## PA 38:4

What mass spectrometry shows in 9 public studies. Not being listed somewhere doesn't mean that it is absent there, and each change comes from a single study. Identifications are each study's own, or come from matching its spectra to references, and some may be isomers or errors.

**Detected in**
- skeletal muscle (Homo sapiens): 1 study
- N/TERT-1 cells (Homo sapiens): 1 study
- blood plasma (Homo sapiens): 1 study
- gastrocnemius muscle (Mus musculus): 1 study
- heart (Mus musculus): 1 study
- colorectal tumor (Mus musculus): 1 study
- inner ear (Mus musculus): 1 study
- cerebral cortex (Mus musculus): 1 study
- liver (Mus musculus): 1 study

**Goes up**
- colorectal tumours of AOM/DSS-treated female C57BL/6J mice | Peptostreptococcus stomatis vs no bacterial intervention | 2× (n=3)
- colorectal tumours of AOM/DSS-treated female C57BL/6J mice | Faecalibacterium prausnitzii plus Peptostreptococcus stomatis vs no bacterial intervention | 5.5× (n=3)